# Cer 18:1;O2/16:0

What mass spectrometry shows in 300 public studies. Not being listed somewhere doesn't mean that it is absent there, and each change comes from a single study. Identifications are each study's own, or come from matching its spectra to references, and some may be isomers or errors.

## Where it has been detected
- blood plasma (Homo sapiens)  25 studies
- blood serum (Homo sapiens)  19 studies
- feces (Mus musculus)  15 studies
- blood serum (Mus musculus)  15 studies
- liver (Mus musculus)  14 studies
- feces (Homo sapiens)  9 studies
- heart (Mus musculus)  9 studies
- blood serum (Rattus norvegicus)  9 studies
- cecal contents (Mus musculus)  6 studies
- breast milk (Homo sapiens)  4 studies
- gastrocnemius muscle (Mus musculus)  4 studies
- blood plasma (Mus musculus)  4 studies
- colon (Mus musculus)  4 studies
- HCT116 cells (Homo sapiens)  3 studies
- colon contents (Mus musculus)  3 studies
- brain (Mus musculus)  3 studies
- blood serum (Sus scrofa)  3 studies
- HEK293 cells (Homo sapiens)  2 studies
- seminal plasma (Homo sapiens)  2 studies
- MDA-MB-231 cells (Homo sapiens)  2 studies
- A549 cells (Homo sapiens)  2 studies
- lung (Mus musculus)  2 studies
- striatum (Mus musculus)  2 studies
- tumor-associated macrophages (Mus musculus)  2 studies
- intestinal contents (Mus musculus)  2 studies
- skeletal muscle (Mus musculus)  2 studies
- cerebral cortex (Mus musculus)  2 studies
- quadriceps muscle (Mus musculus)  2 studies
- cecal content (Rattus norvegicus)  2 studies
- liver (Rattus norvegicus)  2 studies
- milk (Sus scrofa)  2 studies
- bloodstream form (Trypanosoma brucei)  2 studies
- jejunal mucosa (Anas platyrhynchos)  1 study
- skin (Anas platyrhynchos)  1 study
- liver (Aquarana catesbeiana)  1 study
- coelomic fluid (Azumapecten farreri)  1 study
- milk (Bos grunniens)  1 study
- blood serum (Bos taurus)  1 study
- feces (Bos taurus)  1 study
- rectal contents (Bos taurus)  1 study
- milk (Bos taurus)  1 study
- mammary epithelial cells (Bos taurus)  1 study
- milk (Bubalus bubalis)  1 study
- milk (Camelus bactrianus)  1 study
- lung (Canis lupus familiaris)  1 study
- lung (Canis lupus familiaris with Toxocara canis)  1 study
- milk (Capra hircus)  1 study
- antler tip mesenchyme (Cervus nippon)  1 study
- sperm (Crassostrea gigas)  1 study
- oocytes (Crassostrea gigas)  1 study
- CHO cells (Cricetulus griseus)  1 study
- hindgut (Cyprinus carpio)  1 study
- hindgut (Cyprinus carpio with Aeromonas hydrophila)  1 study
- larva (Danio rerio)  1 study
- kidney marrow (Danio rerio)  1 study
- head (Drosophila melanogaster)  1 study
- brain (Eleutheronema tetradactylum)  1 study
- liver (Eleutheronema tetradactylum)  1 study
- milk (Equus caballus)  1 study
- feces (Felis catus)  1 study
- cecal contents (Gallus gallus)  1 study
- blood serum (Gallus gallus)  1 study
- seminal plasma (Gallus gallus)  1 study
- blood (Homo sapiens)  1 study
- nasal cavity (Homo sapiens)  1 study
- HONE-1 cells (Homo sapiens)  1 study
- HL-60 cells (Homo sapiens)  1 study
- T47D cells (Homo sapiens)  1 study
- MOLT-4 cells (Homo sapiens)  1 study
- MT-4 cells (Homo sapiens)  1 study
- carotid atherosclerotic plaque (Homo sapiens)  1 study
- NCI-H2452 cells (Homo sapiens)  1 study
- nasal lavage fluid (Homo sapiens)  1 study
- bronchoalveolar lavage fluid (Homo sapiens with Mycoplasma pneumoniae)  1 study
- aortic valve (Homo sapiens)  1 study
- HEK293T cells (Homo sapiens)  1 study
- Huh7 cells (Homo sapiens)  1 study
- iPSC-derived brain organoids (Homo sapiens)  1 study
- colostrum (Homo sapiens)  1 study
- colorectal tumor (Homo sapiens)  1 study
- breast cancer xenograft (Homo sapiens with Mus musculus)  1 study
- breast cancer xenograft (Homo sapiens with Mus musculus with Gallus gallus)  1 study
- LIM1215 cells (Homo sapiens)  1 study
- diabetic foot ulcer (Homo sapiens with Staphylococcus aureus)  1 study
- NCI-H460 cells (Homo sapiens)  1 study
- left atrial appendage (Homo sapiens)  1 study
- tear fluid (Homo sapiens)  1 study
- skin fibroblasts (Homo sapiens)  1 study
- N/TERT-1 cells (Homo sapiens)  1 study
- A549 cells (Homo sapiens with Alphainfluenzavirus influenzae)  1 study
- 786-O xenograft tumor (Homo sapiens with Mus musculus)  1 study
- glioma cells (Homo sapiens)  1 study
- biliary organoids (Homo sapiens)  1 study
- cortical organoids (Homo sapiens)  1 study
- breast (Homo sapiens)  1 study
- bronchial epithelial lining fluid (Homo sapiens)  1 study
- sputum (Homo sapiens)  1 study
- Ramos cells (Homo sapiens)  1 study
- saliva (Homo sapiens)  1 study
- urine (Homo sapiens)  1 study
- colorectal cancer organoids (Homo sapiens)  1 study
- B cells (Homo sapiens)  1 study
- B cells (Homo sapiens with Human gammaherpesvirus 4)  1 study
- PC-3M cells (Homo sapiens)  1 study
- skin (Homo sapiens)  1 study
- patient-derived xenograft tumor (Homo sapiens with Mus musculus)  1 study
- breast tumor (Homo sapiens)  1 study
- meconium (Homo sapiens)  1 study
- leukocytes (Homo sapiens)  1 study
- blood plasma (Homo sapiens with Trypanosoma brucei)  1 study
- gingiva (Homo sapiens)  1 study
- oropharynx (Homo sapiens)  1 study
- uterine fluid (Homo sapiens)  1 study
- meningioma (Homo sapiens)  1 study
- MCF-7 cells (Homo sapiens)  1 study
- HepG2 cells (Homo sapiens)  1 study
- milk (Homo sapiens)  1 study
- glioblastoma xenograft (Homo sapiens with Mus musculus)  1 study
- AGS cells (Homo sapiens)  1 study
- AGS cells (Homo sapiens with Human gammaherpesvirus 4)  1 study
- H9 embryonic stem cells (Homo sapiens)  1 study
- regulatory T cells (Homo sapiens)  1 study
- OVCAR-8 cells (Homo sapiens)  1 study
- 786-O cells (Homo sapiens)  1 study
- follicular fluid (Homo sapiens)  1 study
- in vitro-differentiated adipocytes (Homo sapiens)  1 study
- cerebral cortex (Homo sapiens)  1 study
- corpus callosum (Homo sapiens)  1 study
- PANC-1 cells (Homo sapiens)  1 study
- SW1990 cells (Homo sapiens)  1 study
- pancreas (Homo sapiens)  1 study
- Panc 10.05 cells (Homo sapiens)  1 study
- breast cancer cell lines (Homo sapiens)  1 study
- ISE6 cells (Ixodes scapularis)  1 study
- ISE6 cells (Ixodes scapularis with Anaplasma phagocytophilum)  1 study
- ISE6 cells (Ixodes scapularis with Borrelia burgdorferi)  1 study
- ISE6 cells (Ixodes scapularis with Rickettsia buchneri)  1 study
- colon (Macaca fascicularis)  1 study
- hepatopancreas (Macrobrachium rosenbergii)  1 study
- intestinal contents (Micropterus salmoides)  1 study
- epidermis (Mus musculus)  1 study
- bone marrow-derived dendritic cells (Mus musculus)  1 study
- feces (Mus musculus with Romboutsia ilealis)  1 study
- EO771 cells (Mus musculus)  1 study
- cancer-associated adipocytes (Mus musculus)  1 study
- group 2 innate lymphoid cells (Mus musculus)  1 study
- medial prefrontal cortex (Mus musculus)  1 study
- BV-2 cells (Mus musculus)  1 study
- skin wound (Mus musculus)  1 study
- feces (Mus musculus with Limosilactobacillus fermentum)  1 study
- spleen B cells (Mus musculus)  1 study
- skin (Mus musculus)  1 study
- tear fluid (Mus musculus)  1 study
- MSIE cells (Mus musculus)  1 study
- MC3T3-E1 cells (Mus musculus)  1 study
- hepatocytes (Mus musculus)  1 study
- milk (Mus musculus)  1 study
- liver tumor (Mus musculus)  1 study
- colorectal tumor (Mus musculus)  1 study
- colon contents (Mus musculus with Toxoplasma gondii)  1 study
- subcutaneous adipose tissue (Mus musculus)  1 study
- renal proximal tubule cells (Mus musculus)  1 study
- colonic contents (Mus musculus)  1 study
- intestinal contents (Mus musculus with Escherichia coli)  1 study
- lens (Mus musculus)  1 study
- lens fiber cells (Mus musculus)  1 study
- epididymal white adipose tissue (Mus musculus)  1 study
- visceral white adipose tissue (Mus musculus)  1 study
- embryonic stem cells (Mus musculus)  1 study
- prostate (Mus musculus)  1 study
- placenta (Mus musculus)  1 study
- fetal serum (Mus musculus)  1 study
- kidney (Mus musculus)  1 study
- embryonic fibroblasts (Mus musculus)  1 study
- bone marrow-derived megakaryocytes (Mus musculus)  1 study
- bone marrow-derived macrophages (Mus musculus)  1 study
- macrophages (Mus musculus)  1 study
- retina (Mus musculus)  1 study
- colon contents (Mus musculus with Trichinella spiralis)  1 study
- hippocampus (Mus musculus)  1 study
- articular cartilage (Mus musculus)  1 study
- alveolar macrophages (Mus musculus)  1 study
- bone marrow stromal cells (Mus musculus)  1 study
- bone marrow monocytes (Mus musculus)  1 study
- grain (Oryza sativa)  1 study
- longissimus dorsi muscle (Ovis aries)  1 study
- skeletal muscle satellite cells (Ovis aries)  1 study
- milk (Ovis aries)  1 study
- blood plasma (Rattus norvegicus)  1 study
- colon (Rattus norvegicus)  1 study
- lung (Rattus norvegicus)  1 study
- feces (Rattus norvegicus)  1 study
- left ventricle (Rattus norvegicus)  1 study
- hippocampus (Rattus norvegicus)  1 study
- CTX TNA2 cells (Rattus norvegicus)  1 study
- intestine (Seriola dumerili)  1 study
- oocytes (Sus scrofa)  1 study
- blood plasma (Sus scrofa)  1 study
- feces (Sus scrofa)  1 study
- backfat (Sus scrofa)  1 study
- abdominal subcutaneous adipose tissue (Sus scrofa)  1 study
- perivascular adipose tissue (Sus scrofa)  1 study
- bone marrow adipose tissue (Sus scrofa)  1 study
- mesenteric adipose tissue (Sus scrofa)  1 study
- epicardial adipose tissue (Sus scrofa)  1 study
- omental adipose tissue (Sus scrofa)  1 study
- subcutaneous adipose tissue (Sus scrofa)  1 study
- intermuscular adipose tissue (Sus scrofa)  1 study
- mammary adipose tissue (Sus scrofa)  1 study
- pericardial adipose tissue (Sus scrofa)  1 study
- perirenal adipose tissue (Sus scrofa)  1 study
- spleen-associated adipose tissue (Sus scrofa)  1 study
- retroperitoneal adipose tissue (Sus scrofa)  1 study
- heart (Sus scrofa)  1 study
- liver (Sus scrofa)  1 study
- supragingival dental plaque (microbial community with Homo sapiens)  1 study

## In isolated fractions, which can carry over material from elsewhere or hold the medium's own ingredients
- PANC-1 cells, culture medium (Homo sapiens)  1 study
- BV-2 cells, culture medium (Mus musculus)  1 study
- SK-N-SH cells, virions (Tick-borne encephalitis virus with Homo sapiens)  1 study

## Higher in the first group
- C6-ceramide vs DMSO, uninfected cells — human AGS gastric carcinoma cells — 5.6-fold (n=3)
- C6-ceramide vs DMSO, EBV-infected cells — human AGS gastric carcinoma cells — 7.2-fold (n=3)
- FH-deficient RCC vs no-tumor controls — human blood plasma — 1.7-fold (n=10)
- FH-deficient RCC vs FH-wildtype RCC — human blood plasma — 1.9-fold (n=10)
- ApcMin/+ vs wild type, both on a high-fat diet — blood serum of male mice on a 60% high-fat diet — 3.6-fold (n=6)
- high-fat diet vs standard diet, wild type — blood serum of adult male C57BL/6J mice — 1.9-fold (n=4)
- fatal vs asymptomatic COVID-19 — serum of adult COVID-19 patients without major comorbidities — 2.5-fold (n=16)
- high-fat diet vs control diet, both Hi-MYC — blood serum of 24-week-old FVB mice — 1.9-fold (n=6)
- HSV-1 infection (18 h) vs mock — GM-CSF bone marrow-derived dendritic cells from C57BL/6J mice — 1.8-fold (n=5)
- DSS-induced colitis vs healthy control — colon tissue of male C57BL/6 mice — 2.3-fold (n=6)
- Trichinella spiralis infection (8 dpi) vs uninfected — colon contents of male C57BL/6 mice — 4.5-fold (n=6)
- black rice varieties vs brown rice varieties — mature unmilled grains of Asian rice (Oryza sativa) varieties — 2.5-fold (n=4)
- black rice varieties vs red rice varieties — mature unmilled grains of Asian rice (Oryza sativa) varieties — 1.8-fold (n=24)
- SGMS1 knockout vs wild type — human Huh7 hepatoma cells — 2.4-fold (n=6)
- high-fat diet vs control diet — intestinal contents of largemouth bass (Micropterus salmoides) — 18-fold (n=6)
- 30% cellulose fiber diet vs regular diet — liver of young male C57BL/6J mice — 1.6-fold (n=5)
- tetracycline vs saline — liver of male ICR mice — 1.6-fold (n=7)
- female vs male, both XY sex chromosomes — liver of mice — 1.5-fold (n=11)
- female vs male, both XX sex chromosomes — liver of mice — 1.5-fold (n=10)
- acute wound edge day 7 vs unwounded skin — skin biopsies from the lower leg of older human adults — 2.4-fold (n=13)
- chronic venous ulcer edge vs unwounded skin — skin biopsies from the lower leg of older human adults — 2.6-fold (n=9)
- JTC801 (3.5 µM, 12 h) vs untreated — human SW1990 pancreatic cancer cells — 1.6-fold (n=6)
- dry eye disease vs healthy — human tear fluid collected on Schirmer strips — 1.9-fold (n=3)
- Acaca deficiency vs control, day 8 after LCMV infection — donor T follicular helper cells sorted from spleens of mouse recipients 8 days after LCMV infection — 1.8-fold (n=4)

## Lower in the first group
- Epstein-Barr virus infected vs uninfected, both untreated — human AGS gastric carcinoma cells — 1.9-fold (n=3)
- day 21 vs day 10 of experimental autoimmune myocarditis, vehicle-treated — blood plasma of male BALB/c mice with experimental autoimmune myocarditis — 1.5-fold (n=6)
- calorie restriction (fasted overnight) vs ad libitum feeding (not fasted) — blood serum of 87-week-old female C57BL/6J mice — 1.7-fold (n=8)
- calorie restriction in two meals (fasted overnight) vs ad libitum feeding (not fasted) — blood serum of 87-week-old female C57BL/6J mice — 1.5-fold (n=8)
- 4 h time-restricted feeding (fasted overnight) vs ad libitum feeding (not fasted) — blood serum of 87-week-old female C57BL/6J mice — 1.5-fold (n=7)
- postnatal day 56 vs postnatal day 21, vehicle-treated — mid-brain segment including basal ganglia of C57BL/6 mice — 1.8-fold (n=6)
- LPS+OVA airway inflammation vs PBS control, females — caecal contents of juvenile BALB/c mice — 1.6-fold (n=5)
- Faecalibacterium prausnitzii plus Peptostreptococcus stomatis vs no bacterial intervention — colorectal tumours of AOM/DSS-treated female C57BL/6J mice — 20-fold (n=3)
- TOFA plus erastin vs erastin alone (8 h) — SV40 large T-immortalized mouse embryonic fibroblasts — 1.7-fold (n=3)
- ECI2 overexpression vs negative control vector — human HCT116 colorectal cancer cells — 1.9-fold (n=3)
- high sugar diet (7 days) vs control diet, both refed with glucose — heads of adult male Drosophila melanogaster (w1118CS) — 1.9-fold (n=5)
- 30% inulin fiber diet vs regular diet — liver of young male C57BL/6J mice — 1.8-fold (n=5)
- postnatal day 56 vs postnatal day 21, vehicle-treated — liver of C57BL/6 mice — 1.5-fold (n=6)
- MMD knockout (empty vector) vs non-targeting control — human OVCAR-8 ovarian carcinoma cells — 1.8-fold (n=3)
- Kelch13 depletion vs parental TIR1, both 36 h auxin — Toxoplasma gondii RH tachyzoites grown in human foreskin fibroblasts and harvested at room temperature — 2.6-fold (n=5)